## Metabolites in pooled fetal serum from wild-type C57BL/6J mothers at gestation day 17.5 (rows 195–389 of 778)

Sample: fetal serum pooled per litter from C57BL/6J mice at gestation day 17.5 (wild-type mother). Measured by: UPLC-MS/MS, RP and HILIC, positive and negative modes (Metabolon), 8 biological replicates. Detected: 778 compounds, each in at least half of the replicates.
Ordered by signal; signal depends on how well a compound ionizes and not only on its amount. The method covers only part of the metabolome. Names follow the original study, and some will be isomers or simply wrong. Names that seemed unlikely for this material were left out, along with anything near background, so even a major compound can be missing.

Compound	Detected in
Phosphoenolpyruvic acid	8/8
3-Hydroxyisovalerylcarnitine	8/8
Catechol sulfate	8/8
Indole-3-carboxaldehyde	8/8
Histidine	8/8
Oxalic acid	8/8
4-Acetamidobutanoic acid	8/8
Malonic acid	8/8
Thymidine	8/8
PC 18:2_18:2	8/8
Hypotaurine	8/8
2-Hydroxyglutaric acid	8/8
Ketoleucine	8/8
Kynurenic acid	8/8
N-Acetylglutamine	8/8
CAR 18:2 (tentative)	8/8
2-Oxoarginine (tentative)	8/8
PC 18:2_20:4 (tentative)	8/8
Glutaric acid	8/8
Ile-Hyp (tentative)	8/8
N-Acetylaspartylglutamic acid	8/8
Phenylacetylglycine	8/8
N-Acetyltaurine	8/8
Lauric acid	8/8
1-Methyladenosine	8/8
N-Acetylglucosamine or N-Acetylgalactosamine	8/8
Glycerol	8/8
CAR 16:1 (tentative)	8/8
PE 18:0_18:2 (tentative)	8/8
Deoxycytidine	8/8
Oxindolylalanine	8/8
3-Aminoisobutyric acid	8/8
PE 18:0_22:6 (tentative)	8/8
Pentadecanoic acid	8/8
Cer 42:3;O2 (tentative)	8/8
FA 22:4	8/8
Acetylglycine	8/8
2-O-Methylascorbic acid	8/8
gamma-Glu-Val	8/8
Guanosine	8/8
FA 20:3	8/8
1-Methylinosine	8/8
N-Methylproline	8/8
LPC 24:0	8/8
N-Acetylmethionine	8/8
CAR 14:0	8/8
2-Hydroxypalmitic acid	8/8
beta-Citrylglutamic acid	8/8
3-Methyl-2-oxovaleric acid	8/8
2,3-Dihydroxy-5-methylthio-4-pentenoic acid (tentative)	8/8
Orotidine	8/8
SM 18:1;O2/23:0 (tentative)	8/8
Arabonic acid or Xylonic acid	8/8
LPC 16:0 (tentative)	8/8
Heptadecanoic acid	8/8
LPE 18:0	8/8
Hydroxyasparagine (tentative)	8/8
PE P-16:0/20:4 (tentative)	8/8
Deoxyuridine	8/8
SM 18:1;O2/18:1 or SM 18:2;O2/18:0	8/8
CAR 20:4	8/8
SM 18:1;O2/14:0 or SM 16:1;O2/16:0 (tentative)	8/8
EPA	8/8
CAR 6:0	8/8
N-Acetylglutamic acid	8/8
Hydroxytrimethyllysine (tentative)	8/8
PE P-18:0/20:4 (tentative)	8/8
PE 16:0_20:4 (tentative)	8/8
PE 16:0_18:1	8/8
Biliverdin	8/8
2-Hydroxy-3-methylbutyric acid	8/8
Cer 18:1;O2/18:0 (tentative)	8/8
CAR 14:1 (tentative)	8/8
N5-Acetylornithine	8/8
Cysteinylglycine disulfide (tentative)	8/8
HexCer 18:1;O2/18:0	8/8
Cystathionine	8/8
MG 16:0	7/8
Ethylmalonic acid	8/8
SM 18:1;O2/16:0;O (tentative)	8/8
S-Methylmethionine	8/8
AMP	8/8
gamma-Glu-Leu	8/8
2-Oxoadipic acid	8/8
CMP	8/8
PE 18:0_18:1	8/8
LPE 16:0	8/8
Glycerophosphoethanolamine	8/8
4-Vinylphenol sulfate	8/8
Sedoheptulose	8/8
LPE 20:4 (tentative)	8/8
Equol sulfate	8/8
Sphinganine	8/8
gamma-Glu-Gly	8/8
SM 41:2;O2 (tentative)	8/8
N-Acetylputrescine	8/8
SM 33:1;O2 (tentative)	8/8
Arachidic acid	8/8
2-Hydroxy-4-(methylthio)butanoic acid	8/8
Picolinic acid	8/8
Gluconic acid	8/8
Methyl glucopyranoside	8/8
Cystine	8/8
Hexanoylglycine	8/8
Fructose	8/8
Cysteine	8/8
Lyxonic acid	8/8
FA 20:2	8/8
Succinyladenosine	8/8
Thioproline	8/8
Mead acid	8/8
Cer 18:0;O2/16:0	8/8
CAR 5:0;DC	8/8
2-Aminoadipic acid	8/8
PE P-16:0/18:1 (tentative)	8/8
Mannitol or Sorbitol	8/8
SM 18:2;O2/24:2 (tentative)	8/8
Glycolic acid	8/8
1-Pyrroline-5-carboxylic acid	8/8
Thiamine	8/8
SM 35:1;O2	8/8
PI 16:0_20:4 (tentative)	8/8
FA 14:1	8/8
FA 24:6	8/8
Guanidinoethyl sulfonate	8/8
N6-Carbamoylthreonyladenosine	8/8
SM 36:0;O2 (tentative)	8/8
Carnosine	8/8
PE P-18:0/18:1	8/8
N2,N2-Dimethylguanosine	8/8
N-Acetylasparagine	8/8
O-Sulfotyrosine	8/8
4-Hydroxybutyric acid	8/8
N-Acetylarginine	8/8
LPE 18:1	8/8
Pro-Gly	7/8
Nicotinamide N-oxide	8/8
FA 20:1	8/8
PE 16:0_18:2	8/8
3-Phosphoglyceric acid	8/8
Ophthalmic acid	8/8
Imidazolelactic acid	8/8
Spermine	8/8
LPI 20:4 (tentative)	8/8
gamma-Glu-Phe	8/8
Cer 38:1;O2 (tentative)	8/8
Isovalerylglycine	8/8
GMP	8/8
5-Methylthioribose (tentative)	8/8
MG 18:2	8/8
Guanine	8/8
CDP-choline	7/8
N-Formylmethionine	8/8
Hercynine (tentative)	8/8
PC 18:0_18:0	5/8
2-Pyrrolidinone	8/8
Quinolinic acid	8/8
N-Acetylneuraminic acid	8/8
5-Methyluridine	8/8
Corticosterone	8/8
2-Hydroxyisocaproic acid	8/8
PE 18:1_20:4 (tentative)	8/8
FA 17:1	8/8
PC P-16:0/16:0 (tentative)	8/8
PE 18:1_22:6 (tentative)	8/8
Sedoheptulose 7-phosphate	8/8
LPI 18:0	8/8
CAR 12:1	8/8
Glycerophosphoglycerol	8/8
Campesterol	8/8
SM 18:0;O2/22:0 (tentative)	8/8
N-Acetylisoputreanine	8/8
MG 18:1	8/8
3,4-Dihydroxybutyric acid	8/8
Homocitrulline	8/8
16-Hydroxyhexadecanoic acid	8/8
N1-Methyl-2-pyridone-5-carboxamide	8/8
C-Glycosyltryptophan	8/8
Mannonic acid (tentative)	8/8
Glycerophosphoinositol (tentative)	8/8
PC 14:0_20:4 (tentative)	8/8
Argininosuccinic acid	8/8
Phenyllactic acid	8/8
Phe-Hyp (tentative)	8/8
gamma-Glu-Ile (tentative)	8/8
Biotin	8/8
Adenine	8/8
Cytosine	8/8
CAR 8:0	8/8
Betonicine	8/8
CAR 12:0	8/8
4-Ethylphenol glucuronide	6/8
PS 18:0_20:4	8/8
N-Acetylleucine	8/8
3-Methyl-2-oxobutanoic acid	8/8